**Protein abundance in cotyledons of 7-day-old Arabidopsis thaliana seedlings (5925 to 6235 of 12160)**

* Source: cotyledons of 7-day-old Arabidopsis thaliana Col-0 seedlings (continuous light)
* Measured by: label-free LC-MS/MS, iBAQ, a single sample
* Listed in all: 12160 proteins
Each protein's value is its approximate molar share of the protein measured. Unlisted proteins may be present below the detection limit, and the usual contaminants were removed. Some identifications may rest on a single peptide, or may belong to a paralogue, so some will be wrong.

At5g19130 (GPI transamidase component family protein / Gaa1-like family protein) [AT5G19130]: 4.8 ppm; At1g58280 (Phosphoglycerate mutase-like protein 2) [F4IBB2]: 4.8 ppm; XI-1 (Myosin-5) [Q39160]: 4.8 ppm; ABCI17 (ABC transporter I family member 17) [Q9C9W0]: 4.8 ppm; THO2 (THO complex subunit 2) [F4IAT2]: 4.8 ppm; At1g80270 (Pentatricopeptide repeat-containing protein At1g80270, mitochondrial) [Q9C977]: 4.8 ppm; CALS12 (Callose synthase 12) [Q9ZT82]: 4.8 ppm; At3g25940 (DNA-directed RNA polymerase subunit) [AT3G25940]: 4.8 ppm; ML5 (Protein MEI2-like 5) [Q8VWF5]: 4.8 ppm; NPC3 (Non-specific phospholipase C3) [Q9SRQ6]: 4.7 ppm; At5g52010 (C2H2-type domain-containing protein) [AT5G52010]: 4.7 ppm; At1g52320 (Kinesin-like protein) [AT1G52320]: 4.7 ppm; At1g69680 ((thale cress) hypothetical protein) [AT1G69680]: 4.7 ppm; KNAT5 (Homeobox protein knotted-1-like 5) [P48002]: 4.7 ppm.
PRA1B6 (PRA1 family protein B6) [Q9LYQ4]: 4.7 ppm; RALFL34 (Protein RALF-like 34) [Q9FHA6]: 4.7 ppm; TPK5 (Two-pore potassium channel 5) [Q9S6Z8]: 4.7 ppm; At5g60590 (Threonylcarbamoyl-AMP synthase) [AT5G60590]: 4.7 ppm; At5g09890 (non-specific serine/threonine protein kinase) [AT5G09890]: 4.7 ppm; LBD32 (LOB domain-containing protein 32) [O49651]: 4.7 ppm; ATG18A (Autophagy-related protein 18a) [Q93VB2]: 4.7 ppm; PAC (Protein PALE CRESS, chloroplastic) [Q39089]: 4.7 ppm; PMI2 (Protein PLASTID MOVEMENT IMPAIRED 2) [Q9C9N6]: 4.7 ppm; CAT9 (Cationic amino acid transporter 9, chloroplastic) [Q9C5D6]: 4.7 ppm; At5g17010 (D-xylose-proton symporter-like 2) [Q6AWX0]: 4.7 ppm; At2g40090 (Putative ABC1 protein At2g40090) [O04212]: 4.7 ppm; ABCB21 (ABC transporter B family member 21) [Q9M1Q9]: 4.7 ppm; At1g73240 (Nucleoporin protein Ndc1-Nup protein) [AT1G73240]: 4.7 ppm.
MAP1C (Methionine aminopeptidase 1C, chloroplastic/mitochondrial) [Q9FV51]: 4.7 ppm; At3g08960 (ARM repeat superfamily protein) [AT3G08960]: 4.7 ppm; KPHMT2 (3-methyl-2-oxobutanoate hydroxymethyltransferase 2, mitochondrial) [Q9M315]: 4.7 ppm; At1g47380 (Probable protein phosphatase 2C 12) [Q9FX08]: 4.7 ppm; CALS2 (Callose synthase 2) [Q9SL03]: 4.7 ppm; AT5G17900: 4.7 ppm; At3g54570 ((thale cress) hypothetical protein) [AT3G54570]: 4.7 ppm; KU70 (ATP-dependent DNA helicase 2 subunit KU70) [Q9FQ08]: 4.7 ppm; PEX6 (Peroxisomal ATPase PEX6) [Q8RY16]: 4.7 ppm; RTM2 (Protein RESTRICTED TEV MOVEMENT 2) [Q9M670]: 4.7 ppm; RAP74 (Transcription initiation factor IIF subunit alpha) [Q9SU25]: 4.7 ppm; RER5 (Protein RETICULATA-RELATED 5, chloroplastic) [Q9SIY5]: 4.7 ppm; At5g22120 (Uncharacterized protein At5g22120) [AT5G22120]: 4.7 ppm; PCMP-H90 (Pentatricopeptide repeat-containing protein At5g13270, chloroplastic) [Q9LYU9]: 4.7 ppm.
At2g25605 (Uncharacterized protein) [AT2G25605]: 4.7 ppm; P5CSA (Delta-1-pyrroline-5-carboxylate synthase A) [P54887]: 4.7 ppm; PLA1 (Phospholipase A I) [F4HX15]: 4.7 ppm; At1g07830 (Large ribosomal subunit protein uL29m) [AT1G07830]: 4.7 ppm; PURU2 (Formyltetrahydrofolate deformylase 2, mitochondrial) [F4JP46]: 4.7 ppm; ELF5A-1 (Eukaryotic translation initiation factor 5A-1) [Q9XI91]: 4.7 ppm; RAP2-1 (Ethylene-responsive transcription factor RAP2-1) [Q8LC30]: 4.7 ppm; At3g05190 (Branched-chain-amino-acid aminotransferase-like protein 1) [Q8W0Z7]: 4.7 ppm; PME64 (Probable pectinesterase/pectinesterase inhibitor 64) [Q8L7Q7]: 4.7 ppm; At4g24880 (Snurportin-1) [AT4G24880]: 4.7 ppm; At5g53330 ((thale cress) hypothetical protein) [AT5G53330]: 4.7 ppm; BAG3 (BAG family molecular chaperone regulator 3) [Q9LYP4]: 4.7 ppm; EMB2750 (Pentatricopeptide repeat-containing protein At3g06430, chloroplastic) [Q9SQU6]: 4.6 ppm; At1g47640 (BOS complex subunit TMEM147) [AT1G47640]: 4.6 ppm.
At1g21480 (Exostosin family protein) [AT1G21480]: 4.6 ppm; At1g12500 (Probable sugar phosphate/phosphate translocator At1g12500) [Q9LDH3]: 4.6 ppm; At4g24270 (RRM domain-containing protein) [AT4G24270]: 4.6 ppm; At2g37050 (Putative receptor-like protein kinase) [AT2G37050]: 4.6 ppm; At3g04830 (ER membrane protein complex subunit 2) [AT3G04830]: 4.6 ppm; At2g41900 (Zinc finger CCCH domain-containing protein 30) [P93755]: 4.6 ppm; PHOX1 (Protein PHOX1) [F4IRM4]: 4.6 ppm; At1g12850 (At1g12850/F13K23_8) [AT1G12850]: 4.6 ppm; AT1G14130: 4.6 ppm; At1g42480 (TLR4 regulator/MIR-interacting MSAP protein) [AT1G42480]: 4.6 ppm; At5g64090 (Hyccin) [AT5G64090]: 4.6 ppm; At4g03120 (U1 small nuclear ribonucleoprotein C) [Q56XE4]: 4.6 ppm; PEX11A (Peroxisomal membrane protein 11A) [Q9FZF1]: 4.6 ppm; At3g25470 (RNA-binding S4 domain-containing protein) [AT3G25470]: 4.6 ppm.
AT2G17240: 4.6 ppm; GRIK1 (Serine/threonine-protein kinase GRIK1) [Q93V58]: 4.6 ppm; At4g23500 (Pectin lyase-like superfamily protein) [AT4G23500]: 4.6 ppm; GLN1-4 (Glutamine synthetase cytosolic isozyme 1-4) [Q9FMD9]: 4.6 ppm; At5g18460 (Neprosin PEP catalytic domain-containing protein) [AT5G18460]: 4.6 ppm; NAKR1 (Protein SODIUM POTASSIUM ROOT DEFECTIVE 1) [Q8LDS4]: 4.6 ppm; NPF6.2 (Protein NRT1/ PTR FAMILY 6.2) [Q9SZY4]: 4.6 ppm; At2g18245 (Alpha/beta-Hydrolases superfamily protein) [AT2G18245]: 4.6 ppm; INH3 (Protein phosphatase 1 regulatory subunit INH3) [Q8S8F7]: 4.6 ppm; ATTI2 (Defensin-like protein 193) [O22866]: 4.6 ppm; ABCC8 (ABC transporter C family member 8) [Q8LGU1]: 4.6 ppm; PUB42 (Putative U-box domain-containing protein 42) [Q9CAA7]: 4.6 ppm; PUP18 (Probable purine permease 18) [Q9C508]: 4.6 ppm; LTPG12 (Non-specific lipid transfer protein GPI-anchored 12) [Q9ZVC7]: 4.6 ppm.
TOP1A (DNA topoisomerase 1 alpha) [P30181]: 4.5 ppm; At3g05500 (REF/SRPP-like protein At3g05500) [Q9MA63]: 4.5 ppm; ALN (Allantoinase) [Q94AP0]: 4.5 ppm; AT5G51410: 4.5 ppm; UTR6 (CMP-sialic acid transporter 3) [Q9C5H6]: 4.5 ppm; ABCI21 (ABC transporter I family member 21) [Q9XF19]: 4.5 ppm; At4g25730 (Putative rRNA methyltransferase) [AT4G25730]: 4.5 ppm; RIBF2 (FAD synthetase 2, chloroplastic) [Q8VZR0]: 4.5 ppm; DRT111 (DNA-damage-repair/toleration protein 111) [P42698]: 4.5 ppm; NMAT2 (Nuclear intron maturase 2, mitochondrial) [Q9FJR9]: 4.5 ppm; 4CL3 (4-coumarate--CoA ligase 3) [Q9S777]: 4.5 ppm; At5g59080 (Uncharacterized protein) [AT5G59080]: 4.5 ppm; OXA1L (Mitochondrial inner membrane protein OXA1-like) [Q9SKD3]: 4.5 ppm; ARAC4 (Rac-like GTP-binding protein ARAC4) [Q38919]: 4.5 ppm.
At4g05400 (At4g05400) [AT4G05400]: 4.5 ppm; AUXI1 (Auxilin-related protein 1) [Q9SU08]: 4.5 ppm; LSM4 (Sm-like protein LSM4) [F4K4E3]: 4.5 ppm; GCP1 (Probable tRNA N6-adenosine threonylcarbamoyltransferase, mitochondrial) [O22145]: 4.5 ppm; GNAT4 (GCN5-related N-acetyltransferase 4, chloroplastic) [Q9ZV08]: 4.5 ppm; NEDD1 (Protein NEDD1) [B3H5K9]: 4.5 ppm; At2g42720 (F-box/LRR-repeat protein At2g42720) [Q6DR13]: 4.5 ppm; SGR6 (Protein SHOOT GRAVITROPISM 6) [F4IP13]: 4.5 ppm; CAMTA2 (Calmodulin-binding transcription activator 2) [Q6NPP4]: 4.5 ppm; ABC4 (2-carboxy-1,4-naphthoquinone phytyltransferase, chloroplastic) [Q0WUA3]: 4.5 ppm; NADKC (Calmodulin calcium-dependent NAD kinase) [Q0WUY1]: 4.5 ppm; MORF1 (Multiple organellar RNA editing factor 1, mitochondrial) [O49429]: 4.5 ppm; CNX2 (GTP 3',8-cyclase, mitochondrial) [Q39055]: 4.5 ppm; VIP6 (Protein CTR9 homolog) [B5X0I6]: 4.5 ppm.
At2g37230 (Large ribosomal subunit protein mL102 (rPPR5)) [Q9ZUU3]: 4.5 ppm; CHR11 (ISWI chromatin-remodeling complex ATPase CHR11) [Q8RWY3]: 4.5 ppm; ABCG22 (ABC transporter G family member 22) [Q93YS4]: 4.5 ppm; PRA1F3 (PRA1 family protein F3) [Q9LIC6]: 4.5 ppm; SKIP28 (F-box protein SKIP28) [Q9ZU90]: 4.5 ppm; CYCT1-4 (Cyclin-T1-4) [Q8GYM6]: 4.5 ppm; XYN1 (Endo-1,4-beta-xylanase 1) [A0A1P8AWH8]: 4.5 ppm; At4g24290 (MACPF domain-containing protein At4g24290) [Q9STW5]: 4.5 ppm; At5g59500 (Uncharacterized protein At5g59500) [AT5G59500]: 4.5 ppm; At1g20430 (Uncharacterized protein) [AT1G20430]: 4.4 ppm; B''DELTA (Probable serine/threonine protein phosphatase 2A regulatory subunit B''delta) [Q9SLI8]: 4.4 ppm; At3g09800 (Coatomer subunit zeta-2) [Q84LG4]: 4.4 ppm; UBP10 (Ubiquitin carboxyl-terminal hydrolase 10) [Q9ZSB5]: 4.4 ppm; HIRA (Protein HIRA) [Q9LXN4]: 4.4 ppm.
At2g15240 (At2g15240/F15A23.2) [AT2G15240]: 4.4 ppm; RRP6L2 (Protein RRP6-like 2) [A9LLI7]: 4.4 ppm; PHOX3 (Protein PHOX3) [F4K487]: 4.4 ppm; AT3G57000: 4.4 ppm; PME61 (Probable pectinesterase/pectinesterase inhibitor 61) [Q9FK05]: 4.4 ppm; At5g07360 (Amidase family protein) [AT5G07360]: 4.4 ppm; HMGB7 (High mobility group B protein 7) [Q8LDF9]: 4.4 ppm; At2g43540 (At2g43540) [AT2G43540]: 4.4 ppm; At5g18250 (Transmembrane protein) [AT5G18250]: 4.4 ppm; At3g22220 (HAT transposon superfamily) [AT3G22220]: 4.4 ppm; DGK5 (Diacylglycerol kinase 5) [Q9C5E5]: 4.4 ppm; At3g04470 (Uncharacterized protein At3g04470) [AT3G04470]: 4.4 ppm; BGLU8 (Beta-glucosidase 8) [Q67XN2]: 4.4 ppm; APUM24 (Pumilio homolog 24) [Q9LRZ3]: 4.4 ppm.
ML1 (Protein MEI2-like 1) [Q8W4I9]: 4.4 ppm; At1g78460 ((thale cress) hypothetical protein) [AT1G78460]: 4.4 ppm; HCS1 (Biotin--protein ligase 1, chloroplastic) [Q9SL92]: 4.4 ppm; At1g27100 ((thale cress) hypothetical protein) [AT1G27100]: 4.4 ppm; RUS1 (Protein root UVB sensitive 1, chloroplastic) [Q7X6P3]: 4.4 ppm; RNE (Ribonuclease E/G-like protein, chloroplastic) [F4IV66]: 4.4 ppm; PLP1 (Patatin-like protein 1) [O23179]: 4.4 ppm; At1g77930 (J domain-containing protein) [AT1G77930]: 4.4 ppm; TET3 (Tetraspanin-3) [Q9M1E7]: 4.4 ppm; At4g08310 (AT4G08310 protein) [AT4G08310]: 4.4 ppm; At1g22750 (Transmembrane protein) [AT1G22750]: 4.4 ppm; PCMP-H33 (Pentatricopeptide repeat-containing protein At2g29760, chloroplastic) [O82380]: 4.4 ppm; At1g02870 (Nucleolar protein 16) [AT1G02870]: 4.4 ppm; At5g06120 (ARM repeat superfamily protein) [AT5G06120]: 4.4 ppm.
GPA1 (Guanine nucleotide-binding protein alpha-1 subunit) [P18064]: 4.4 ppm; At3g03560 (Uncharacterized protein) [AT3G03560]: 4.4 ppm; EPSIN3 (Clathrin interactor EPSIN 3) [Q93YP4]: 4.4 ppm; At1g45150 (Alpha-1,6-mannosyl-glycoprotein 2-beta-N-acetylglucosaminyltransferase) [AT1G45150]: 4.4 ppm; CPK32 (Calcium-dependent protein kinase 32) [Q6NLQ6]: 4.4 ppm; At2g40280 (Probable methyltransferase PMT23) [Q9SIZ3]: 4.4 ppm; RBOHD (Respiratory burst oxidase homolog protein D) [Q9FIJ0]: 4.4 ppm; ELD1 (Glycosyltransferase-like KOBITO 1) [Q9C9Z9]: 4.4 ppm; FKGP (Bifunctional fucokinase/GDP-fucose pyrophosphorylase) [Q9LNJ9]: 4.4 ppm; SPPL1 (Signal peptide peptidase-like 1) [Q93Z32]: 4.4 ppm; MVD2 (Diphosphomevalonate decarboxylase MVD2, peroxisomal) [F4JCU3]: 4.3 ppm; At2g43590 (Endochitinase At2g43590) [O24658]: 4.3 ppm; At2g46900 (AT2G46900 protein) [AT2G46900]: 4.3 ppm; SD11 (G-type lectin S-receptor-like serine/threonine-protein kinase SD1-1) [O81833]: 4.3 ppm.
RABC2A (Ras-related protein RABC2a) [O49841]: 4.3 ppm; At4g04750 (Sugar transporter ERD6-like 14) [Q8GXK5]: 4.3 ppm; LYK3 (LysM domain receptor-like kinase 3) [F4IB81]: 4.3 ppm; SYNC2 (Asparagine--tRNA ligase, cytoplasmic 2) [Q9SW95]: 4.3 ppm; At5g58410 (E3 ubiquitin-protein ligase listerin) [Q9FGI1]: 4.3 ppm; At2g20950 (Phospholipase-like protein (PEARLI 4) family protein) [AT2G20950]: 4.3 ppm; At2g26380 (Leucine-rich repeat (LRR) family protein) [AT2G26380]: 4.3 ppm; WAKL9 (Wall-associated receptor kinase-like 9) [Q9C9L5]: 4.3 ppm; KINB1 (SNF1-related protein kinase regulatory subunit beta-1) [Q84VQ1]: 4.3 ppm; At4g23470 (PLAC8 family protein) [AT4G23470]: 4.3 ppm; At4g15930 (Dynein light chain) [AT4G15930]: 4.3 ppm; BHLH140 (Transcription factor bHLH140) [Q9M041]: 4.3 ppm; At4g24160 (1-acylglycerol-3-phosphate O-acyltransferase) [O22975]: 4.3 ppm; AT3G11950: 4.3 ppm.
SAT2 (Serine acetyltransferase 2) [Q8S895]: 4.3 ppm; At4g39900 (AT4g39900/T5J17_70) [AT4G39900]: 4.3 ppm; At5g53540 (AAA+ ATPase domain-containing protein) [AT5G53540]: 4.3 ppm; AL3 (PHD finger protein ALFIN-LIKE 3) [Q9M2B4]: 4.3 ppm; DIR1 (Putative lipid-transfer protein DIR1) [Q8W453]: 4.3 ppm; At1g73460 (Uncharacterized protein At1g73460) [AT1G73460]: 4.3 ppm; At5g20400 ((thale cress) hypothetical protein) [AT5G20400]: 4.3 ppm; At3g54350 ((thale cress) hypothetical protein) [AT3G54350]: 4.3 ppm; POB1 (BTB/POZ domain-containing protein POB1) [Q9FPW6]: 4.3 ppm; DTX33 (Protein DETOXIFICATION 33) [Q9SX83]: 4.3 ppm; At1g19370 (F18O14.9) [AT1G19370]: 4.3 ppm; SDN1 (Small RNA degrading nuclease 1) [A3KPE8]: 4.3 ppm; SBH1 (Sphinganine C4-monooxygenase 1) [Q8VYI1]: 4.3 ppm; PHE1 (MADS-box transcription factor PHERES 1) [O80805]: 4.3 ppm.
B'THETA (Serine/threonine protein phosphatase 2A 57 kDa regulatory subunit B' theta isoform) [Q8LF36]: 4.3 ppm; At5g25280 ((thale cress) hypothetical protein) [AT5G25280]: 4.3 ppm; At2g39270 (Probable adenylate kinase 6, chloroplastic) [Q84JF7]: 4.3 ppm; PLA2-ALPHA (Phospholipase A2-alpha) [Q8S8N6]: 4.3 ppm; RPP8L4 (Probable disease resistance RPP8-like protein 4) [Q9FJK8]: 4.3 ppm; At4g28450 (DDB1- and CUL4-associated factor 13) [AT4G28450]: 4.3 ppm; LTP7 (Non-specific lipid-transfer protein 7) [Q9ZUK6]: 4.3 ppm; KIN13A (Kinesin-like protein KIN-13A) [Q940B8]: 4.3 ppm; FH (Frataxin, mitochondrial) [Q9ZR07]: 4.3 ppm; At2g24690 (B3 domain-containing protein REM-like 1) [Q8S8E8]: 4.3 ppm; At3g11320 (Probable sugar phosphate/phosphate translocator At3g11320) [Q5XF09]: 4.3 ppm; At3g21950 (S-adenosyl-L-methionine-dependent methyltransferases superfamily protein) [AT3G21950]: 4.3 ppm; At5g50110 ((thale cress) hypothetical protein) [AT5G50110]: 4.2 ppm; At2g31410 (Coiled-coil domain-containing protein 86) [AT2G31410]: 4.2 ppm.
GK-2 (Guanylate kinase 2) [Q9M682]: 4.2 ppm; GCS1 (Mannosyl-oligosaccharide glucosidase GCS1) [F4HTM3]: 4.2 ppm; NAP1 (Protein NAP1) [Q5S2C4]: 4.2 ppm; RH12 (DEAD-box ATP-dependent RNA helicase 12) [Q9M2E0]: 4.2 ppm; NDA2 (Internal alternative NAD(P)H-ubiquinone oxidoreductase A2, mitochondrial) [O80874]: 4.2 ppm; NDX1 (Protein NEOXANTHIN-DEFICIENT 1) [Q8GWB2]: 4.2 ppm; AAO3 (Abscisic-aldehyde oxidase) [Q7G9P4]: 4.2 ppm; NPF5.11 (Protein NRT1/ PTR FAMILY 5.11) [Q8RX67]: 4.2 ppm; KCS3 (3-ketoacyl-CoA synthase 3) [Q9LQP8]: 4.2 ppm; PSAH2 (Photosystem I reaction center subunit VI-2, chloroplastic) [Q9SUI6]: 4.2 ppm; PRMT3 (Probable protein arginine N-methyltransferase 3) [Q0WVD6]: 4.2 ppm; PRP40C (Pre-mRNA-processing protein 40C) [Q9LT25]: 4.2 ppm; MORF6 (Multiple organellar RNA editing factor 6, mitochondrial) [O82169]: 4.2 ppm; CPK28 (Calcium-dependent protein kinase 28) [Q9FKW4]: 4.2 ppm.
At2g36480 (Uncharacterized protein At2g36480) [AT2G36480]: 4.2 ppm; At2g27140 (At2g27140) [AT2G27140]: 4.2 ppm; AT4G02720: 4.2 ppm; RABA5D (Ras-related protein RABA5d) [Q9SIP0]: 4.2 ppm; At3g28670 (At3g28670) [AT3G28670]: 4.2 ppm; NRT2.7 (High affinity nitrate transporter 2.7) [Q9LYK2]: 4.2 ppm; At4g35320 ((thale cress) hypothetical protein) [AT4G35320]: 4.2 ppm; At4g12490 (pEARLI1-like lipid transfer protein 2) [Q9SU34]: 4.2 ppm; At1g75980 (Single hybrid motif superfamily protein) [AT1G75980]: 4.2 ppm; ACA10 (Calcium-transporting ATPase 10, plasma membrane-type) [Q9SZR1]: 4.2 ppm; PERK15 (Proline-rich receptor-like protein kinase PERK15) [Q9C821]: 4.2 ppm; PATL5 (Patellin-5) [Q9M0R2]: 4.2 ppm; At2g38580 (Mitochondrial ATP synthase D chain-related protein) [AT2G38580]: 4.2 ppm; At2g28360 (SIT4 phosphatase-associated family protein) [AT2G28360]: 4.2 ppm.
GRF11 (14-3-3-like protein GF14 omicron) [Q9S9Z8]: 4.2 ppm; GSTU10 (Glutathione S-transferase U10) [Q9CA57]: 4.2 ppm; RRC1 (Protein RRC1) [Q9C5J3]: 4.2 ppm; XXT1 (Xyloglucan 6-xylosyltransferase 1) [Q9LZJ3]: 4.2 ppm; GRXS2 (Monothiol glutaredoxin-S2) [Q8L8Z8]: 4.2 ppm; At1g72500 (Inter alpha-trypsin inhibitor, heavy chain-like protein) [AT1G72500]: 4.2 ppm; SCPL9 (Serine carboxypeptidase-like 9) [O64811]: 4.2 ppm; STL2 (Probable glycosyltransferase STELLO2) [Q9SCN0]: 4.2 ppm; At4g34290 ((thale cress) hypothetical protein) [AT4G34290]: 4.2 ppm; At1g10850 (Receptor-kinase isolog) [AT1G10850]: 4.2 ppm; At4g02010 (AT4g02010/T10M13_2) [AT4G02010]: 4.2 ppm; VRN1 (B3 domain-containing transcription factor VRN1) [Q8L3W1]: 4.2 ppm; DCP2 (mRNA-decapping enzyme subunit 2) [Q8GW31]: 4.2 ppm; At3g09350 (Fes1A) [AT3G09350]: 4.2 ppm.
At4g12230 (Maspardin) [AT4G12230]: 4.2 ppm; At5g49400 ((thale cress) hypothetical protein) [AT5G49400]: 4.2 ppm; RGLG3 (E3 ubiquitin-protein ligase RGLG3) [Q8RX26]: 4.2 ppm; MNS2 (Mannosyl-oligosaccharide 1,2-alpha-mannosidase MNS2) [Q8H116]: 4.2 ppm; At2g42310 (Uncharacterized protein) [AT2G42310]: 4.2 ppm; NAT3 (Nucleobase-ascorbate transporter 3) [Q8GZD4]: 4.2 ppm; At4g04320 (Malonyl-CoA decarboxylase family protein) [AT4G04320]: 4.2 ppm; MON1 (Vacuolar fusion protein MON1 homolog) [Q9SKN1]: 4.2 ppm; ELF9 [AT5G16260]: 4.1 ppm; UBP8 (Ubiquitin carboxyl-terminal hydrolase 8) [Q9C585]: 4.1 ppm; At5g62760 ((thale cress) hypothetical protein) [AT5G62760]: 4.1 ppm; CABIN1 (Calcineurin-binding protein 1) [F4JV59]: 4.1 ppm; PGM (Phosphoglycerate mutase-like protein) [Q8GY96]: 4.1 ppm; APT2 (Adenine phosphoribosyltransferase 2) [Q42563]: 4.1 ppm.
GFT1 (GDP-fucose transporter 1) [Q84L08]: 4.1 ppm; NSRA (Nuclear speckle RNA-binding protein A) [A1A6K6]: 4.1 ppm; At3g04500 ((thale cress) hypothetical protein) [AT3G04500]: 4.1 ppm; HCC1 (Protein SCO1 homolog 1, mitochondrial) [Q8VYP0]: 4.1 ppm; At1g29120 (DUF676 domain-containing protein) [AT1G29120]: 4.1 ppm; SEU (Transcriptional corepressor SEUSS) [Q8W234]: 4.1 ppm; At1g68070 (RING-type E3 ubiquitin transferase) [AT1G68070]: 4.1 ppm; LFR (Armadillo repeat-containing protein LFR) [Q9LS90]: 4.1 ppm; PGL1 (Probable 6-phosphogluconolactonase 1) [Q9LMX8]: 4.1 ppm; RBP47C' (Polyadenylate-binding protein RBP47C') [Q9SX80]: 4.1 ppm; ALA1 (Phospholipid-transporting ATPase 1) [P98204]: 4.1 ppm; ANN3 (Annexin D3) [Q9SE45]: 4.1 ppm; MTB (N6-adenosine-methyltransferase non-catalytic subunit MTB) [Q94AI4]: 4.1 ppm; SGS3 (Protein SUPPRESSOR OF GENE SILENCING 3) [Q9LDX1]: 4.1 ppm.
At1g14060 ((thale cress) hypothetical protein) [AT1G14060]: 4.1 ppm; UBC28 (Ubiquitin-conjugating enzyme E2 28) [Q94F47]: 4.1 ppm; IDD6 (Protein indeterminate-domain 6, chloroplastic) [Q8RWX7]: 4.1 ppm; TFCD (Tubulin-folding cofactor D) [Q8L5R3]: 4.1 ppm; UBP26 (Ubiquitin carboxyl-terminal hydrolase 26) [Q9SCJ9]: 4.1 ppm; At1g29320 (At1g29320) [AT1G29320]: 4.1 ppm; PAE6 (Pectin acetylesterase 6) [Q84JS1]: 4.1 ppm; At4g38370 (Phosphoglycerate mutase family protein) [AT4G38370]: 4.1 ppm; At1g17330 (HD/PDEase domain-containing protein) [AT1G17330]: 4.1 ppm; At2g27385 (At2g27385) [AT2G27385]: 4.1 ppm; ESP3 (Pre-mRNA-splicing factor ATP-dependent RNA helicase DEAH1) [Q8VY00]: 4.1 ppm; BRCC36A [AT1G80210]: 4.1 ppm; DIR21 (Dirigent protein 21) [Q9SS03]: 4.1 ppm; At5g66230 (Chalcone-flavonone isomerase family protein) [AT5G66230]: 4.1 ppm.
RPL2-N (Large ribosomal subunit protein uL2mz, N-terminal part) [P93311]: 4.1 ppm; At3g20240 (Probable mitochondrial adenine nucleotide transporter BTL1) [Q9LJX5]: 4.1 ppm; SKIP16 (F-box protein SKIP16) [Q9LND7]: 4.1 ppm; KELP (RNA polymerase II transcriptional coactivator KELP) [O65155]: 4.1 ppm; At2g40860/At2g40870 (Protein kinase and PP2C-like domain-containing protein) [Q940A2]: 4.1 ppm; AT5G17910: 4.1 ppm; AT3G54200: 4.1 ppm; CP2 (2-oxoglutarate and iron-dependent oxygenase domain-containing protein CP2) [P0DO23]: 4.1 ppm; BRIX1-2 (Ribosome biogenesis protein BRX1 homolog 2) [Q9C928]: 4.1 ppm; At4g36440 (G-protein coupled receptor) [AT4G36440]: 4.1 ppm; At4g07390 (Mannose-P-dolichol utilization defect 1 protein homolog 2) [Q8VY63]: 4.1 ppm; KMS1 (Vacuole membrane protein KMS1) [Q5XF36]: 4.1 ppm; At1g23390 (F-box/kelch-repeat protein At1g23390) [Q9LDE3]: 4.1 ppm; CYP710A2 (Cytochrome P450 710A2) [O64698]: 4.1 ppm.
At5g41770 (Crooked neck protein, putative / cell cycle protein) [AT5G41770]: 4.1 ppm; ATMAP4K [AT1G53165]: 4.1 ppm; NUP85 (Nuclear pore complex protein NUP85) [Q8RXH2]: 4.1 ppm.